Untargeted metabolite profile of serum from healthy adults (Homo sapiens)

Blood serum was taken from healthy adults recruited at a hospital health management centre. They were age- and sex-matched controls for a study of Guillain-Barré syndrome, an acute immune-mediated disease of the peripheral nerves. Metabolites were extracted with cold methanol, acetonitrile and water and profiled by reverse-phase UPLC-MS in positive and negative ion modes.

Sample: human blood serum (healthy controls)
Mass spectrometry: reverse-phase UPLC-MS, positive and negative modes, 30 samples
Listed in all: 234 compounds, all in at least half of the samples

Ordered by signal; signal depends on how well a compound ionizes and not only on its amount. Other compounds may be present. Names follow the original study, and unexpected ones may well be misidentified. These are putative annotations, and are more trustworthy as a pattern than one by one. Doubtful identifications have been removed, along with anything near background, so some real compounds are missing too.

1. Phenylalanine
2. Leucine
3. LPC 16:0
4. Tyrosine
5. Carnitine
6. LPC 18:2
7. Methionine
8. Uric acid
9. Proline
10. LPC 18:1
11. LPC
12. Pyroglutamic acid
13. PC 16:0_18:1
14. Valine
15. LPC 20:4
16. CAR 2:0
17. PC 16:0_22:4
18. p-Cresol sulfate
19. Sulfate
20. Tryptophan
21. 3-Methyl-2-oxovaleric acid
22. Citric acid
23. Pipecolic acid
24. Arginine
25. Glycerophosphocholine
26. LPC 16:1
27. Stachydrine
28. 5-Aminopentanoic acid
29. Indoxyl sulfate
30. SM 34:1;O2
31. Pro-Leu
32. 3-Hydroxybutyric acid
33. Kynurenine
34. Phenylacetylglutamine
35. Nicotinic acid
36. Indole-3-acetic acid
37. CMPF
38. N1-Methyl-2-pyridone-5-carboxamide
39. Phenol sulfate
40. Docosahexaenoic acid
41. Uracil
42. Arachidonic acid
43. CAR 3:0
44. PC P-16:0/20:4
45. LPE 18:1
46. Ornithine
47. CAR 18:1
48. CAR 10:0
49. LPE 22:6
50. Phe-Leu
51. Bilirubin
52. Androsterone sulfate
53. alpha-Linolenic acid
54. Hippuric acid
55. LPC O-16:0
56. LPE 18:2
57. LPC P-16:0
58. Indolelactic acid
59. Cortisol
60. ADMA or SDMA
61. Indole-3-propionic acid
62. Methionine sulfoxide
63. Trimethylamine N-oxide
64. gamma-Glu-Leu
65. CAR 5:0
66. CAR 16:0
67. LPC 17:0
68. MG 16:0
69. 2-Oxoglutaric acid
70. Biliverdin
71. Lysine
72. Inosine
73. SM 18:1;O2/18:1
74. Nicotinamide
75. SM 18:1;O2/14:0
76. Val-Gly
77. Aspartic acid
78. PC O-18:0/20:4
79. PC 16:0_16:0
80. Histidine
81. Dimethyl sulfone
82. Adrenic acid
83. 3-Carboxy-4-methyl-5-pentyl-2-furanpropanoic acid
84. LPC 22:5
85. CAR 14:1
86. DG 18:1_18:2
87. MG 18:1
88. Phenyllactic acid
89. Threonine
90. N-Acetylalanine
91. N6,N6,N6-Trimethyllysine
92. Pantothenic acid
93. Leu-Leu
94. Glycodeoxycholic acid
95. LPC 20:2
96. 2-Oxobutanoic acid
97. Taurine
98. Docosapentaenoic acid
99. CAR 6:0
100. Ala-Leu
101. Dihomo-gamma-linolenic acid
102. CAR 12:0
103. 2-Hydroxyglutaric acid
104. 7-Methylguanine
105. MG 18:2
106. Serine
107. LPC 20:1
108. Oleic acid
109. LPI 20:4
110. cis-Aconitic acid
111. 4-Methylcatechol sulfate
112. Kynurenic acid
113. CAR 16:1
114. LPC 22:4
115. Caproic acid
116. 4-Pyridoxic acid
117. FA 20:2
118. PC O-18:0/22:6
119. Hydroxyphenyllactic acid
120. PE 18:0_18:1
121. Ala-Glu
122. Cortisone
123. Pro-Phe
124. 3,4-Dihydroxyphenylacetic acid
125. LPE 22:5
126. Perfluorooctanoic acid
127. Trigonelline
128. Methylimidazoleacetic acid
129. 4-Acetamidobutanoic acid
130. Caprylic acid
131. LPI 18:2
132. N-Acetylaspartic acid
133. FA 22:5
134. Glycoursodeoxycholic acid
135. N6-Methyllysine
136. N2-Acetyllysine
137. Pro-Hyp
138. 5'-Methylthioadenosine
139. Palmitoylethanolamide
140. 3-Aminoisobutyric acid
141. Homocysteine
142. Sulfolithocholylglycine
143. 2-Methylbutyrylglycine
144. LPC 18:3
145. Indole-3-carboxaldehyde
146. 9-HODE
147. N2,N2-Dimethylguanosine
148. 5-Hydroxytryptophan
149. N-Acetylkynurenine
150. Glycocholic acid
151. Pregnenolone sulfate
152. Mannitol
153. Taurochenodeoxycholic acid
154. Azelaic acid
155. FA 20:1
156. Cholesterol sulfate
157. SM 18:1;O2/22:1
158. Sphingosine
159. PC P-16:0/22:6
160. PE P-18:0/22:6
161. SM 18:0;O2/16:0
162. LPI 18:0
163. N-Acetylmethionine
164. PE 18:1_18:2
165. LPE 16:1
166. Hexadecanedioic acid
167. 4-Hydroxyphenylacetic acid
168. PE 16:0_18:2
169. Salicylic acid
170. Tyr-Ala
171. LPI 18:1
172. Corticosterone
173. 5-Hydroxyindoleacetic acid
174. Indoleacrylic acid
175. Salicyluric acid
176. Guanosine
177. Tetradecanedioic acid
178. N-Acetylphenylalanine
179. Oleoyl ethanolamide
180. 4-Hydroxyphenylpyruvic acid
181. Phenylpyruvic acid
182. LPC 20:3
183. Pseudouridine
184. 1-Methyladenosine
185. Linoleoyl ethanolamide
186. Nonanoylcarnitine
187. N-Acetylornithine
188. Riboflavin
189. LPA 18:1
190. N-Acetylneuraminic acid
191. 3-Methylcrotonylglycine
192. Xanthurenic acid
193. Dodecanedioic acid
194. 9-OxoODE
195. N-Acetyltryptophan
196. Ser-Tyr
197. Lithocholic acid 3-sulfate
198. Val-Pro
199. Leu-Pro
200. LPI 16:0
201. 9,10-DiHOME
202. Thr-Leu
203. Gly-Leu
204. Threonic acid
205. Androsterone glucuronide
206. Androstenedione
207. 17alpha-Hydroxyprogesterone
208. Hexanoylglycine
209. Dopamine 4-sulfate
210. 1-Methyluric acid
211. Ascorbic acid
212. Ala-Pro
213. SM 18:0;O2/18:0
214. Cyclo(His-Pro)
215. N-Lactoylleucine
216. Glycolithocholic acid
217. Homocitrulline
218. 3-Hydroxyhippuric acid
219. Gly-Pro
220. N-Acetyltyrosine
221. Paraxanthine
222. Tyr-Gly
223. Taurolithocholic acid
224. Caffeine
225. Hydroxyphenylacetylglycine
226. Theophylline
227. Theobromine
228. 1-Methylxanthine
229. 5alpha-Androstane-3beta,17alpha-diol disulfate
230. 3-Methoxy-4-hydroxyphenylglycol sulfate
231. Cotinine
232. 1,7-Dimethyluric acid
233. 1,3,7-Trimethyluric acid
234. Daidzein

The strongest signals come from amino acids such as phenylalanine, leucine and tyrosine, from lysophosphatidylcholines and from carnitine. Gut-microbial and dietary co-metabolites are well represented, including p-cresol sulfate, indoxyl sulfate, phenylacetylglutamine, hippuric acid and caffeine-derived methylxanthines. The ranking follows instrument signal, which depends strongly on how readily each compound ionizes.